Acoziborole-resistant versus wild-type bloodstream-form Trypanosoma brucei without drug: metabolite changes

Acoziborole resistance was selected in vitro in bloodstream-form Trypanosoma brucei Lister 427 by stepwise drug exposure, and two cloned resistant lines were compared with wild-type cells. Before sampling, the resistant clones were cultured for 48 h without acoziborole, so neither side was under drug at sampling. Under drug the resistant cells grew more slowly, and their transcriptome partly resembled that of stumpy or procyclic forms, which rely more on mitochondrial metabolism.

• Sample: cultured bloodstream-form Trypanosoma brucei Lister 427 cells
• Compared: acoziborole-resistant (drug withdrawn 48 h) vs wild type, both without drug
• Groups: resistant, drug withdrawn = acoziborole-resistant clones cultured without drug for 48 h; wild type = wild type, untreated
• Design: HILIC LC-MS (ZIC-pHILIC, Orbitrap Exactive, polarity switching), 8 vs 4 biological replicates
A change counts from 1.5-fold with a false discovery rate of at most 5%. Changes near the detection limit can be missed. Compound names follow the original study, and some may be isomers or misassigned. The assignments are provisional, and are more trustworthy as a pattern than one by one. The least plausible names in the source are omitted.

Of 104 compounds compared, 6 were higher and 3 lower in “resistant, drug withdrawn” than in “wild type”.

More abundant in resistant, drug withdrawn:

| metabolite | fold change | consistent replicates |
| --- | --- | --- |
| Adenosine | 5.1× | 8/8 |
| 2-Oxoglutaric acid | 2× | 8/8 |
| Dihydroorotic acid | 1.7× | 8/8 |
| Glycerol 3-phosphate | 1.7× | 8/8 |
| Carnitine | 1.7× | 8/8 |
| CAR 2:0 | 1.5× | 8/8 |

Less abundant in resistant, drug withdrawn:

| name | fold change | consistent replicates |
| --- | --- | --- |
| Ala-Glu | 2× | 8/8 |
| LPC 18:1 | 1.8× | 8/8 |
| Glucose 6-phosphate | 1.7× | 8/8 |

Carnitine, acetylcarnitine, 2-oxoglutarate and dihydroorotate are higher in the resistant clones, and adenosine is higher as well. The resistant side's eight replicates are four cultures of each of two clones isolated from a single selected line, and the clones may carry differences unrelated to resistance.